Human red blood cell fraction compared with plasma: polar metabolites by negative-ion LC-MS

Heparinized venous blood from a single healthy adult was centrifuged at 120 x g, which gave a red-cell pellet and a plasma supernatant. Both were quenched in cold methanol and profiled by HILIC Orbitrap mass spectrometry in negative-ion mode. Red cells rely on glycolysis and make 2,3-diphosphoglycerate to tune haemoglobin's oxygen release.

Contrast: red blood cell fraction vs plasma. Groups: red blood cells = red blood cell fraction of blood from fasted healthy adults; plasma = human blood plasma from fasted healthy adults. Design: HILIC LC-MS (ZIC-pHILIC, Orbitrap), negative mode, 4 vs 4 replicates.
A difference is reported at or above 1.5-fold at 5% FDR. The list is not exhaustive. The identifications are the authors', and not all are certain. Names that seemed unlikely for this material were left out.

Of 48 compounds compared, 26 were higher and 4 lower in “red blood cells” than in “plasma”.

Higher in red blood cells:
* Diphosphoglyceric acid — 1600x, q=1e-11
* Fructose 1,6-bisphosphate — 1400x, q=1e-11
* Phosphoenolpyruvic acid — 730x, q=3e-06
* 6-Phosphogluconic acid — 140x, q=4e-11
* Phosphoglyceric acid — 140x, q=2e-11
* GTP — 82x, q=5e-11
* Pentose phosphate — 38x, q=1e-09
* UDP-glucuronic acid — 36x, q=5e-10
* UDP-glucose — 35x, q=5e-10
* GDP — 31x, q=3e-10
* Glucose 6-phosphate — 31x, q=5e-10
* Fructose 6-phosphate — 22x, q=1e-09
* UMP — 17x, q=1e-07
* Gluconic acid — 15x, q=5e-10
* UDP-N-acetylglucosamine — 11x, q=3e-09
* Aspartic acid — 6.2x, q=1e-07
* Malic acid — 4.7x, q=4e-08
* CDP — 4.2x, q=1e-05
* UTP — 3.8x, q=1e-05
* Sedoheptulose 7-phosphate — 3.5x, q=7e-05
* Glycerol 2-phosphate — 3.4x, q=2e-06
* GMP — 3.3x, q=1e-05
* Citramalic acid — 3.1x, q=5e-06
* Glutamic acid — 3x, q=0.0001
* CTP — 2.2x, q=0.0001
* Asparagine — 1.6x, q=0.0007

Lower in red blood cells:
* Guanosine — 7.9x, q=0.0008
* Citric acid — 3.7x, q=1e-06
* Quinolinic acid — 2.6x, q=1e-05
* Indoxyl sulfate — 2.4x, q=2e-05

The largest differences are for phosphorylated intermediates: 2,3-diphosphoglycerate, fructose 1,6-bisphosphate, phosphoenolpyruvate, 6-phosphogluconate and phosphoglycerate are all about 140- to over 1,600-fold higher in the cell fraction. Because these charged compounds cannot cross the membrane, their near-lack in plasma inflates the folds. Guanosine, citrate, quinolinic acid and indoxyl sulfate are higher in plasma. The four replicates are repeat draws from one person within a day.